## Metabolites of proneural human glioblastoma stem-cell xenografts in mouse brain (1 to 321 of 642)

Glioblastoma stem-like cells of the proneural molecular subgroup were transplanted into the brains of immunodeficient NSG mice, and the resulting intracranial tumours were profiled by untargeted liquid chromatography–tandem mass spectrometry. The study's wider interest is fucose metabolism, which it reports as more active in the mesenchymal subgroup than in proneural tumours. The tumours grow within mouse brain, so the tissue contains both human tumour cells and mouse host cells, and the metabolites cannot be assigned to either species.

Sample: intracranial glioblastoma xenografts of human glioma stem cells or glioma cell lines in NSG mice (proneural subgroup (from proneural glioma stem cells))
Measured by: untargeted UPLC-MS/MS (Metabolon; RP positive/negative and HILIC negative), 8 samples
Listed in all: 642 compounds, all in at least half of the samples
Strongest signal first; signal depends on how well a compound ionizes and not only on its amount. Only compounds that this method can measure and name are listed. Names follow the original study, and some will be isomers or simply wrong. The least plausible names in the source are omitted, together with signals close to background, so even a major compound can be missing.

| Rank | Compound |
| --- | --- |
| 1 | Creatine |
| 2 | Glutamic acid |
| 3 | Lactic acid |
| 4 | N-Acetylaspartic acid |
| 5 | Glutamine |
| 6 | Choline |
| 7 | Malic acid |
| 8 | PC 16:0_18:1 |
| 9 | Threonic acid |
| 10 | Aspartic acid |
| 11 | Proline |
| 12 | Glycerophosphocholine |
| 13 | Stearic acid |
| 14 | myo-Inositol |
| 15 | PC 18:0_18:1 |
| 16 | CAR 2:0 |
| 17 | Betaine |
| 18 | PC 16:0_16:0 |
| 19 | Palmitic acid |
| 20 | Phosphocholine |
| 21 | Alanine |
| 22 | Creatinine |
| 23 | Arginine |
| 24 | Serine |
| 25 | PC 16:0_20:4 |
| 26 | Adenosine |
| 27 | PC 16:0_22:6 |
| 28 | Glyceric acid |
| 29 | Carnitine |
| 30 | PC 16:0_16:1 (tentative) |
| 31 | Ascorbic acid |
| 32 | Leucine |
| 33 | PC 18:0_20:4 |
| 34 | Oleic acid or Vaccenic acid |
| 35 | Phenylalanine |
| 36 | Guanosine |
| 37 | Threonine |
| 38 | Phosphate |
| 39 | SM 18:1;O2/18:0 |
| 40 | Isoleucine |
| 41 | PS 18:0_18:1 |
| 42 | PC 16:0_18:0 |
| 43 | Methionine |
| 44 | Nicotinamide |
| 45 | Erythronic acid (tentative) |
| 46 | Glycine |
| 47 | PC 16:0_18:2 |
| 48 | PC 18:0_22:6 |
| 49 | Isocitric acid |
| 50 | Succinic acid |
| 51 | Cholesterol |
| 52 | Valine |
| 53 | Lysine |
| 54 | PE 18:0_20:4 |
| 55 | Inosine |
| 56 | PC 18:1_18:1 |
| 57 | Taurine |
| 58 | N-Acetylaspartylglutamic acid |
| 59 | Citrulline |
| 60 | LPC 16:0 |
| 61 | gamma-Glu-Glu |
| 62 | Asparagine |
| 63 | 3-Hydroxy-3-methylglutaric acid |
| 64 | SM 34:1;O2 |
| 65 | PC 18:1_22:6 (tentative) |
| 66 | SM 18:1;O2/18:1 or SM 18:2;O2/18:0 |
| 67 | Citric acid |
| 68 | Glutathione |
| 69 | SM 18:1;O2/24:1 or SM 18:2;O2/24:0 (tentative) |
| 70 | 5-Aminovaleric acid betaine |
| 71 | Adenine |
| 72 | Cer 18:1;O2/18:0 (tentative) |
| 73 | Tyrosine |
| 74 | PE 16:0_22:6 (tentative) |
| 75 | gamma-Glu-Gln |
| 76 | PC 14:0_16:0 |
| 77 | Fumaric acid |
| 78 | Glycerol 3-phosphate |
| 79 | AMP |
| 80 | 4-Guanidinobutanoic acid |
| 81 | PE 18:0_22:6 (tentative) |
| 82 | Thioproline |
| 83 | PE P-18:0/20:4 (tentative) |
| 84 | Docosahexaenoic acid |
| 85 | PE 18:1_20:4 (tentative) |
| 86 | Cytidine |
| 87 | Glycerophosphoethanolamine |
| 88 | PE P-16:0/20:4 (tentative) |
| 89 | Glutathione disulfide |
| 90 | Cer 18:2;O2/18:0 (tentative) |
| 91 | SM 38:1;O2 (tentative) |
| 92 | Tryptophan |
| 93 | PE P-18:0/18:1 |
| 94 | PC 18:0_18:2 (tentative) |
| 95 | PS 18:0_20:4 |
| 96 | Homocarnosine |
| 97 | Spermidine |
| 98 | LPC 18:1 |
| 99 | HexCer 18:1;O2/24:1;OH (tentative) |
| 100 | Methyl phosphate |
| 101 | SM 36:0;O2 (tentative) |
| 102 | trans-4-Hydroxyproline |
| 103 | PE P-16:0/18:1 (tentative) |
| 104 | Deoxycarnitine |
| 105 | Acetylcholine |
| 106 | PE 18:1_18:1 |
| 107 | Urea |
| 108 | PE 18:0_18:1 |
| 109 | Uridine |
| 110 | Hypoxanthine |
| 111 | PE 16:0_18:1 |
| 112 | Cysteine |
| 113 | CAR 16:0 |
| 114 | PE 16:0_20:4 (tentative) |
| 115 | HexCer 18:1;O2/18:0 |
| 116 | LPC 18:0 |
| 117 | Cystathionine |
| 118 | Uracil |
| 119 | MG 16:0 |
| 120 | MG 18:1 |
| 121 | Trigonelline |
| 122 | alpha-Tocopherol |
| 123 | FA 22:4 |
| 124 | CAR 4:0 |
| 125 | PS 16:0_18:1 |
| 126 | Xanthine |
| 127 | 3-Phosphoglyceric acid |
| 128 | Palmitoleic acid |
| 129 | PE 18:1_22:6 (tentative) |
| 130 | Pantothenic acid |
| 131 | Pyroglutamic acid |
| 132 | Hypotaurine |
| 133 | Glucose 6-phosphate |
| 134 | FA 20:1 |
| 135 | N-Acetylglutamine |
| 136 | PC P-16:0/16:0 (tentative) |
| 137 | Glucosamine 6-phosphate |
| 138 | 5'-Methylthioadenosine |
| 139 | N-Acetylglutamic acid |
| 140 | DG 18:0_20:4 (tentative) |
| 141 | CAR 18:1 |
| 142 | N6,N6,N6-Trimethyllysine |
| 143 | CAR 4:0;OH |
| 144 | Glucose |
| 145 | PC P-16:0/18:1 (tentative) |
| 146 | CAR 3:0 |
| 147 | Linoleic acid |
| 148 | LPE 18:0 |
| 149 | Ribose 1-phosphate |
| 150 | 3-Hydroxyisovalerylcarnitine |
| 151 | PI 18:1_20:4 (tentative) |
| 152 | Sphingosine |
| 153 | Spermine |
| 154 | 4-(Methylamino)butanoic acid |
| 155 | PG 16:0_18:1 |
| 156 | 2-Oxoglutaric acid |
| 157 | Myristic acid |
| 158 | 1-Methyl-4-imidazoleacetic acid |
| 159 | Guanidoacetic acid |
| 160 | CAR 14:0 |
| 161 | CAR 18:0 |
| 162 | CAR 5:0 |
| 163 | SM 37:1;O2 (tentative) |
| 164 | Lyxonic acid |
| 165 | Arachidic acid |
| 166 | HexCer 18:1;O2/22:1 (tentative) |
| 167 | Aconitic acid |
| 168 | beta-Citrylglutamic acid |
| 169 | ADMA or SDMA |
| 170 | CAR 20:4 |
| 171 | LPE 18:1 |
| 172 | GMP |
| 173 | Malonic acid |
| 174 | Ribonic acid |
| 175 | PI 18:0_20:4 |
| 176 | Heptadecanoic acid |
| 177 | N-Acetylneuraminic acid |
| 178 | Arabonic acid or Xylonic acid |
| 179 | Palmitoylethanolamide |
| 180 | Stearoyl ethanolamide |
| 181 | 3-Aminoisobutyric acid |
| 182 | DG 16:0_20:4 (tentative) |
| 183 | FA 20:3 |
| 184 | PC 16:0_18:3 (tentative) |
| 185 | N5-Acetylornithine |
| 186 | Cer 18:1;O2/16:0 |
| 187 | SM 18:1;O2/22:0 (tentative) |
| 188 | 2-Phosphoglyceric acid |
| 189 | Glycerophosphoglycerol |
| 190 | Ornithine |
| 191 | N1-Acetylspermidine or N8-Acetylspermidine |
| 192 | SM 18:1;O2/22:1 or SM 18:2;O2/22:0 or SM 16:1;O2/24:1 (tentative) |
| 193 | CMP |
| 194 | Methylmalonic acid |
| 195 | LPE P-18:1 (tentative) |
| 196 | Pipecolic acid |
| 197 | DG 16:0_22:6 (tentative) |
| 198 | LPC 20:4 (tentative) |
| 199 | 2-Oxoglutaramic acid (tentative) |
| 200 | Cysteic acid |
| 201 | Mannitol or Sorbitol |
| 202 | Cys-Gly |
| 203 | Hexose diphosphate |
| 204 | Pyridoxal |
| 205 | SM 35:1;O2 |
| 206 | LPE 16:0 |
| 207 | SM 18:2;O2/16:0 or SM 18:1;O2/16:1 (tentative) |
| 208 | FA 22:1 |
| 209 | LPI 18:0 |
| 210 | Homoserine |
| 211 | Inositol 1-phosphate |
| 212 | PC 18:2_20:4 (tentative) |
| 213 | CAR 16:1 (tentative) |
| 214 | Ergothioneine |
| 215 | Sphingadienine |
| 216 | DG 18:1_20:4 (tentative) |
| 217 | CDP-choline |
| 218 | Gluconic acid |
| 219 | N-Acetylputrescine |
| 220 | FA 22:5 |
| 221 | Mead acid |
| 222 | LPE P-18:0 (tentative) |
| 223 | Argininic acid (tentative) |
| 224 | Histidine |
| 225 | PC 18:0_18:0 |
| 226 | Carnosine |
| 227 | FA 20:2 |
| 228 | C-Glycosyltryptophan |
| 229 | Orotic acid |
| 230 | Pentadecanoic acid |
| 231 | LPE P-16:0 (tentative) |
| 232 | SHexCer 18:1;O2/24:1 |
| 233 | 2-Hydroxybutyric acid or 2-Hydroxyisobutyric acid |
| 234 | Sedoheptulose |
| 235 | Serotonin |
| 236 | SM 18:0;O2/16:0 (tentative) |
| 237 | Succinylcarnitine |
| 238 | N-Monomethylarginine |
| 239 | Oleoyl ethanolamide |
| 240 | S-Adenosylmethionine |
| 241 | 1-Methyladenosine |
| 242 | HexCer 18:1;O2/20:0 (tentative) |
| 243 | MG 20:4 |
| 244 | Ethylmalonic acid |
| 245 | Sulfate (tentative) |
| 246 | N-Acetylarginine |
| 247 | HexCer 18:1;O2/23:1 or HexCer 17:1;O2/24:1 (tentative) |
| 248 | 3-Hydroxybutyric acid |
| 249 | SM 42:3;O2 (tentative) |
| 250 | N4-Acetylcytidine |
| 251 | PI 16:0_20:4 (tentative) |
| 252 | N-Acetylglucosamine or N-Acetylgalactosamine |
| 253 | 2,4-Dihydroxybutanoic acid |
| 254 | SM 18:1;O2/14:0 or SM 16:1;O2/16:0 (tentative) |
| 255 | N-Acetylserine |
| 256 | Glycerol |
| 257 | N-Acetylmethionine |
| 258 | PG 18:0_18:1 |
| 259 | Gulonic acid (tentative) |
| 260 | Arachidonic acid |
| 261 | PC P-16:0/16:1 (tentative) |
| 262 | Dihydroxyacetone phosphate |
| 263 | N-Acetylglucosaminylasparagine |
| 264 | ADP |
| 265 | HexCer 18:1;O2/16:0 |
| 266 | SM 41:2;O2 (tentative) |
| 267 | Cer 38:1;O2 (tentative) |
| 268 | Allantoin |
| 269 | gamma-Glu-Gly |
| 270 | Fructose |
| 271 | DG 18:0_22:6 (tentative) |
| 272 | LPC 16:1 (tentative) |
| 273 | S-Lactoylglutathione |
| 274 | Methylsuccinic acid |
| 275 | Desmosterol |
| 276 | 3-Hydroxyisobutyric acid |
| 277 | LPE 20:4 (tentative) |
| 278 | gamma-Glu-Ser |
| 279 | Pyridoxamine |
| 280 | 1-Methylhistidine |
| 281 | Dimethylglycine |
| 282 | 2-Aminoadipic acid |
| 283 | SM 18:1;O2/24:0 |
| 284 | 2,3-Dihydroxybutyric acid |
| 285 | 1-Methylhistamine |
| 286 | gamma-Glu-Thr |
| 287 | Chiro-inositol |
| 288 | CDP-ethanolamine |
| 289 | Pro-Gly |
| 290 | Oxalic acid |
| 291 | 2-Hydroxyglutaric acid |
| 292 | 4-Acetamidobutanoic acid |
| 293 | Orotidine |
| 294 | PE 18:1_18:2 (tentative) |
| 295 | Argininosuccinic acid |
| 296 | PG 16:0_16:0 |
| 297 | Trimethylamine N-oxide |
| 298 | Putrescine |
| 299 | PE 16:0_18:0 (tentative) |
| 300 | LPS 18:0 (tentative) |
| 301 | Nonadecanoic acid |
| 302 | CAR 20:1 (tentative) |
| 303 | Phosphocreatine |
| 304 | CAR 14:1 (tentative) |
| 305 | IMP |
| 306 | CAR 12:0 |
| 307 | CAR 5:0;DC |
| 308 | 1-Methyl-5-imidazolelactic acid |
| 309 | Sedoheptulose 7-phosphate |
| 310 | FA 17:1 |
| 311 | Arabitol or Xylitol |
| 312 | CoA-glutathione (tentative) |
| 313 | PE 18:2_20:4 (tentative) |
| 314 | 3-Methylcytidine |
| 315 | SM 18:1;O2/23:0 (tentative) |
| 316 | PI 16:0_18:1 (tentative) |
| 317 | Cysteine-glutathione disulfide |
| 318 | Cer 18:2;O2/16:0 (tentative) |
| 319 | 4-Hydroxyphenyllactic acid |
| 320 | CAR 8:0 |
| 321 | CAR 3:0;DC |

Creatine, glutamate, lactate, N-acetylaspartate and glutamine are the most abundant metabolites. N-acetylaspartate and N-acetylaspartylglutamate are neuronal metabolites, so their presence probably reflects surrounding or infiltrated host brain tissue.